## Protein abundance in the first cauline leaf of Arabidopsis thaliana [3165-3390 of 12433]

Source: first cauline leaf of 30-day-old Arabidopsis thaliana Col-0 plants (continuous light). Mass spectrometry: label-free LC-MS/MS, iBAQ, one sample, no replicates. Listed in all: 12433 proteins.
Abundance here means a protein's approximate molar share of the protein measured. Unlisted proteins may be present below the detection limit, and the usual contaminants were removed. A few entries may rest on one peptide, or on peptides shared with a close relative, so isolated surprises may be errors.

- At3g21400 Dynein beta chain, ciliary protein — 27 ppm
- At2g05310 Transmembrane protein — 27 ppm
- LCAT1 Lecithin-cholesterol acyltransferase-like 1 — 26 ppm
- RNU1 U1 small nuclear ribonucleoprotein 70 kDa — 26 ppm
- GATC Glutamyl-tRNA(Gln) amidotransferase subunit C, chloroplastic/mitochondrial — 26 ppm
- At3g01980 NAD(P)-binding Rossmann-fold superfamily protein — 26 ppm
- At3g50790 Putative LEA protein — 26 ppm
- AT5G19290 — 26 ppm
- PTI11 PTI1-like tyrosine-protein kinase 1 — 26 ppm
- SKP1A SKP1-like protein 1A — 26 ppm
- JAL22 Jacalin-related lectin 22 — 26 ppm
- At1g63660 GMP synthase [glutamine-hydrolyzing] — 26 ppm
- SNX1 Sorting nexin 1 — 26 ppm
- At2g20490 H/ACA ribonucleoprotein complex subunit 3-like protein — 26 ppm
- At1g09870 Multiple inositol polyphosphate phosphatase 1 — 26 ppm
- RPS3C Small ribosomal subunit protein uS3x — 26 ppm
- RRA3 Arabinosyltransferase RRA3 — 26 ppm
- MIK2 MDIS1-interacting receptor like kinase 2 — 26 ppm
- At1g71810 Uncharacterized aarF domain-containing protein kinase At1g71810, chloroplastic — 26 ppm
- At2g36885 Expressed protein — 26 ppm
- At2g01630 Glucan endo-1,3-beta-glucosidase 3 — 26 ppm
- EHD1 EH domain-containing protein 1 — 26 ppm
- At5g59730 Exocyst subunit Exo70 family protein — 26 ppm
- At1g04850 UBA domain-containing protein — 26 ppm
- At4g36530 AT4G36530 protein — 26 ppm
- MEX1 Maltose excess protein 1, chloroplastic — 26 ppm
- At2g40730 CTEXP — 26 ppm
- DMR6 Protein DOWNY MILDEW RESISTANCE 6 — 26 ppm
- CPSF73-I Cleavage and polyadenylation specificity factor subunit 3-I — 26 ppm
- S-ACP-DES1 Stearoyl-[acyl-carrier-protein] 9-desaturase 1, chloroplastic — 26 ppm
- GLU2 Ferredoxin-dependent glutamate synthase 2, chloroplastic — 26 ppm
- FCLY Farnesylcysteine lyase — 26 ppm
- ECHIA Probable enoyl-CoA hydratase 1, peroxisomal — 26 ppm
- PTAC10 Protein PLASTID TRANSCRIPTIONALLY ACTIVE 10 — 26 ppm
- PANK2 Pantothenate kinase 2 — 26 ppm
- ARASP2 Probable membrane metalloprotease ARASP2, chloroplastic — 26 ppm
- PRF3 Profilin-3 — 26 ppm
- ARAC5 Rac-like GTP-binding protein ARAC5 — 26 ppm
- GPP2 (DL)-glycerol-3-phosphatase 2 — 26 ppm
- LCY1 Lycopene beta cyclase, chloroplastic — 26 ppm
- MSL1 Mechanosensitive ion channel protein 1, mitochondrial — 26 ppm
- At3g01920 Threonylcarbamoyl-AMP synthase — 26 ppm
- CHMP1B ESCRT-related protein CHMP1B — 26 ppm
- PCR10 Protein PLANT CADMIUM RESISTANCE 10 — 26 ppm
- SUMO2 Small ubiquitin-related modifier 2 — 26 ppm
- BHLH81 Transcription factor bHLH81 — 26 ppm
- NOP5-2 Probable nucleolar protein 5-2 — 26 ppm
- U2A' U2 small nuclear ribonucleoprotein A' — 26 ppm
- RPN13 26S proteasome regulatory subunit RPN13 — 26 ppm
- At1g64650 Molybdate-anion transporter — 26 ppm
- At2g26340 Expressed protein — 26 ppm
- AT1G65190 — 26 ppm
- PRP39-1 Pre-mRNA-processing factor 39-1 — 26 ppm
- SOT11 Cytosolic sulfotransferase 11 — 26 ppm
- PRL1 Protein pleiotropic regulatory locus 1 — 26 ppm
- At1g24610 (thale cress) hypothetical protein — 26 ppm
- ATG3 Autophagy-related protein 3 — 26 ppm
- SS4 Probable starch synthase 4, chloroplastic/amyloplastic — 26 ppm
- At4g21660 Spliceosome associated protein-like — 26 ppm
- UGT71C5 UDP-glycosyltransferase 71C5 — 26 ppm
- AAE1 Butanoate--CoA ligase AAE1 — 26 ppm
- At2g24690 B3 domain-containing protein REM-like 1 — 26 ppm
- RABD2A Ras-related protein RABD2a — 26 ppm
- REM19 B3 domain-containing protein REM19 — 26 ppm
- At1g77122 At1g77122 — 26 ppm
- At5g67150 HXXXD-type acyl-transferase family protein — 26 ppm
- TERC Thylakoid membrane protein TERC, chloroplastic — 26 ppm
- At4g08520 Coatomer subunit zeta-3 — 26 ppm
- At1g17620 (thale cress) hypothetical protein — 26 ppm
- AT4G16200 — 26 ppm
- JAL5 Jacalin-related lectin 5 — 25 ppm
- MSR2 Protein MANNAN SYNTHESIS-RELATED 2 — 25 ppm
- At1g29850 Uncharacterized protein — 25 ppm
- At1g66250 Glucan endo-1,3-beta-glucosidase 2 — 25 ppm
- At3g02900 Low-density receptor-like protein — 25 ppm
- ARL8B ADP-ribosylation factor-like protein 8b — 25 ppm
- KING1 SNF1-related protein kinase regulatory subunit gamma-1 — 25 ppm
- PVA42 Vesicle-associated protein 4-2 — 25 ppm
- GRP3 Glycine-rich protein 3 — 25 ppm
- GPT1 Glucose-6-phosphate/phosphate translocator 1, chloroplastic — 25 ppm
- AMY1 Alpha-amylase 1 — 25 ppm
- AT4G169907 — 25 ppm
- RBX1A RING-box protein 1a — 25 ppm
- At4g28025 Uncharacterized protein At4g28025 — 25 ppm
- At5g13720 Uncharacterized protein At5g13720 — 25 ppm
- APL3 Glucose-1-phosphate adenylyltransferase large subunit 3, chloroplastic — 25 ppm
- At4g17085 Membrane lipoprotein — 25 ppm
- At4g24810 Uncharacterized protein At4g24810 — 25 ppm
- At2g38000 Chaperone protein dnaJ-like protein — 25 ppm
- RABG3E Ras-related protein RABG3e — 25 ppm
- CBSCBSPB3 CBS domain-containing protein CBSCBSPB3 — 25 ppm
- At3g51510 (thale cress) hypothetical protein — 25 ppm
- FLA15 Fasciclin-like arabinogalactan protein 15 — 25 ppm
- At1g64500 F1N19.7 — 25 ppm
- PIRL4 Plant intracellular Ras-group-related LRR protein 4 — 25 ppm
- UBP1B Oligouridylate-binding protein 1B — 25 ppm
- At5g67630 RuvB-like helicase — 25 ppm
- NPF8.1 Protein NRT1/ PTR FAMILY 8.1 — 25 ppm
- DES1 Bifunctional cystathionine gamma-lyase/cysteine synthase — 25 ppm
- FLN1 Fructokinase-like 1, chloroplastic — 25 ppm
- PUX8 Plant UBX domain-containing protein 8 — 25 ppm
- At3g14620 Putative cytochrome P450 — 25 ppm
- AK2 Aspartokinase 2, chloroplastic — 25 ppm
- PLC1 Phosphoinositide phospholipase C 1 — 25 ppm
- At5g38360 Uncharacterized protein At5g38360 — 25 ppm
- AAE17 Probable acyl-activating enzyme 17, peroxisomal — 25 ppm
- At5g20660 Zn-dependent exopeptidases superfamily protein — 25 ppm
- At5g13140 Pollen Ole e 1 allergen and extensin family protein — 25 ppm
- At5g44730 (thale cress) hypothetical protein — 25 ppm
- PRMT11 Protein arginine N-methyltransferase 1.1 — 25 ppm
- PRS3 Ribose-phosphate pyrophosphokinase 3, chloroplastic — 25 ppm
- At5g10050 3-oxoacyl-[acyl-carrier-protein] reductase — 25 ppm
- SQE5 Squalene epoxidase 5 — 25 ppm
- DRT100 DNA damage-repair/toleration protein DRT100 — 25 ppm
- At4g29870 At4g29870 — 25 ppm
- AT5G63040 — 25 ppm
- SNF4 Sucrose nonfermenting 4-like protein — 25 ppm
- At3g19000 2-oxoglutarate (2OG) and Fe(II)-dependent oxygenase superfamily protein — 25 ppm
- At1g73180 Eukaryotic translation initiation factor 2A — 25 ppm
- ACCT1 Acetyl-CoA acetyltransferase 1 — 25 ppm
- TIM17-2 Mitochondrial import inner membrane translocase subunit TIM17-2 — 25 ppm
- At1g72880 AT1G72880 protein — 25 ppm
- FPGS1 Folylpolyglutamate synthase — 25 ppm
- At1g61730 Probable transcription factor At1g61730 — 25 ppm
- PTAC6 PLASTID TRANSCRIPTIONALLY ACTIVE protein 6, chloroplastic — 25 ppm
- At3g47000 Glycosyl hydrolase family protein — 25 ppm
- LPAT2 1-acyl-sn-glycerol-3-phosphate acyltransferase 2 — 25 ppm
- At3g30841 Metalloenzyme domain-containing protein — 25 ppm
- SRK2A Serine/threonine-protein kinase SRK2A — 25 ppm
- NIP1-1 Aquaporin NIP1-1 — 25 ppm
- KEA2 K(+) efflux antiporter 2, chloroplastic — 25 ppm
- LSM8 Sm-like protein LSM8 — 25 ppm
- At4g18970 GDSL esterase/lipase At4g18970 — 25 ppm
- AT2G30000 — 25 ppm
- At4g13500 At4g13500 — 25 ppm
- AOC3 Allene oxide cyclase 3, chloroplastic — 25 ppm
- At2g25310 ER membrane protein complex subunit-like protein (DUF2012) — 25 ppm
- CAND7 Protein CANDIDATE G-PROTEIN COUPLED RECEPTOR 7 — 25 ppm
- PCR1 Protein PLANT CADMIUM RESISTANCE 1 — 25 ppm
- DEK4 DEK domain-containing chromatin-associated protein 4 — 25 ppm
- At1g64355 1-acyl-sn-glycerol-3-phosphate acyltransferase — 25 ppm
- RABE1D Ras-related protein RABE1d — 25 ppm
- At4g10100 Molybdopterin synthase sulfur carrier subunit — 25 ppm
- PEX4 Protein PEROXIN-4 — 25 ppm
- At5g52420 DUF7733 domain-containing protein — 25 ppm
- PP2AB2 Serine/threonine protein phosphatase 2A 55 kDa regulatory subunit B beta isoform — 25 ppm
- UFD1 — 25 ppm
- STP1 Sugar transport protein 1 — 25 ppm
- UBA2A UBP1-associated protein 2A — 25 ppm
- MORF8 Multiple organellar RNA editing factor 8, chloroplastic/mitochondrial — 25 ppm
- CBSDUF1 DUF21 domain-containing protein At4g14240 — 25 ppm
- LPAT1 1-acyl-sn-glycerol-3-phosphate acyltransferase LPAT1, chloroplastic — 24 ppm
- UBA2C UBP1-associated protein 2C — 24 ppm
- At3g22860 Eukaryotic translation initiation factor 3 subunit C — 24 ppm
- At1g14450 NADH dehydrogenase [ubiquinone] 1 beta subcomplex subunit 3-B — 24 ppm
- ALY4 THO complex subunit 4D — 24 ppm
- SAC7 Phosphoinositide phosphatase SAC7 — 24 ppm
- PEX7 Peroxisome biogenesis protein 7 — 24 ppm
- CRWN1 Protein CROWDED NUCLEI 1 — 24 ppm
- At2g29300 Tropinone reductase homolog At2g29300 — 24 ppm
- PDLP3 Plasmodesmata-located protein 3 — 24 ppm
- At3g25545 AT3g25550/MWL2_17 — 24 ppm
- NUCL1 Nucleolin 1 — 24 ppm
- RPN9B 26S proteasome non-ATPase regulatory subunit 13 homolog B — 24 ppm
- CSN6A COP9 signalosome complex subunit 6a — 24 ppm
- ILA Protein ILITYHIA — 24 ppm
- NUDT1 Nudix hydrolase 1 — 24 ppm
- RPT2 Root phototropism protein 2 — 24 ppm
- At2g44870 Expressed protein — 24 ppm
- AT3G15690 — 24 ppm
- At3g18430 Calcineurin b subunit (Protein phosphatase 2b regulatory subunit)-like protein — 24 ppm
- At1g09390 GDSL esterase/lipase At1g09390 — 24 ppm
- NUP93A Nuclear pore complex protein NUP93A — 24 ppm
- EMB2731 ER membrane protein complex subunit 8/9 homolog — 24 ppm
- At5g48440 FAD-dependent oxidoreductase domain-containing protein 1 — 24 ppm
- AT1G36390 — 24 ppm
- At2g47060 Probable receptor-like protein kinase At2g47060 — 24 ppm
- SEC23B Protein transport protein SEC23 B — 24 ppm
- TTG1 Protein TRANSPARENT TESTA GLABRA 1 — 24 ppm
- LHT1 Lysine histidine transporter 1 — 24 ppm
- ATG8A Autophagy-related protein 8a — 24 ppm
- At2g20930 AT2G20930 protein — 24 ppm
- HAG2 Histone acetyltransferase type B catalytic subunit — 24 ppm
- NAPRT2 Nicotinate phosphoribosyltransferase 2 — 24 ppm
- PDIL2-2 Protein disulfide-isomerase like 2-2 — 24 ppm
- ACC1 Acetyl-CoA carboxylase 1 — 24 ppm
- CNX2 GTP 3',8-cyclase, mitochondrial — 24 ppm
- CKL2 Casein kinase 1-like protein 2 — 24 ppm
- OEP7 Outer envelope membrane protein 7 — 24 ppm
- At1g56700 Peptidase C15, pyroglutamyl peptidase I-like protein — 24 ppm
- CDS5 Phosphatidate cytidylyltransferase 5, chloroplastic — 24 ppm
- At1g14650 Probable splicing factor 3A subunit 1 — 24 ppm
- At5g42570 Endoplasmic reticulum transmembrane protein — 24 ppm
- TED6 Protein TRACHEARY ELEMENT DIFFERENTIATION-RELATED 6 — 24 ppm
- XCP2 Cysteine protease XCP2 — 24 ppm
- RPL9D Large ribosomal subunit protein uL6x — 24 ppm
- At5g07340 Calnexin homolog 2 — 24 ppm
- LACS7 Long chain acyl-CoA synthetase 7, peroxisomal — 24 ppm
- CCR4-4 Carbon catabolite repressor protein 4 homolog 4 — 24 ppm
- ABCB29 ABC transporter B family member 29, chloroplastic — 24 ppm
- At5g15640 Mitochondrial substrate carrier family protein — 24 ppm
- At5g14790 TOG domain-containing protein — 24 ppm
- CBF5 H/ACA ribonucleoprotein complex subunit 4 — 24 ppm
- At3g11560 Uncharacterized protein At3g11560 — 23 ppm
- SS2 Starch synthase 2, chloroplastic/amyloplastic — 23 ppm
- MEE14 CCG-binding protein 1 — 23 ppm
- LYSA1 Diaminopimelate decarboxylase 1, chloroplastic — 23 ppm
- SBT1.3 Subtilisin-like protease SBT1.3 — 23 ppm
- BIG3 Brefeldin A-inhibited guanine nucleotide-exchange protein 3 — 23 ppm
- PUR3 Phosphoribosylglycinamide formyltransferase, chloroplastic — 23 ppm
- FTSHI2 Probable inactive ATP-dependent zinc metalloprotease FTSHI 2, chloroplastic — 23 ppm
- At3g61080 Protein-ribulosamine 3-kinase, chloroplastic — 23 ppm
- UGT80A2 Sterol 3-beta-glucosyltransferase UGT80A2 — 23 ppm
- IGMT4 Indole glucosinolate O-methyltransferase 4 — 23 ppm
- KAT1 3-ketoacyl-CoA thiolase 1, peroxisomal — 23 ppm
- At5g41050 (thale cress) hypothetical protein — 23 ppm
- At1g29380 Carbohydrate-binding X8 domain superfamily protein — 23 ppm
- SEC10a Exocyst complex component SEC10a — 23 ppm
- At5g23250 Succinate--CoA ligase [ADP-forming] subunit alpha-2, mitochondrial — 23 ppm
- PAB5 Polyadenylate-binding protein 5 — 23 ppm
- At5g03460 (thale cress) hypothetical protein — 23 ppm
- PME51 Probable pectinesterase/pectinesterase inhibitor 51 — 23 ppm
- RAF24 RAF-like serine/threonine-protein kinase 24 — 23 ppm
- EP3 Endochitinase EP3 — 23 ppm
- BSK2 Serine/threonine-protein kinase BSK2 — 23 ppm
- ABCC1 ABC transporter C family member 1 — 23 ppm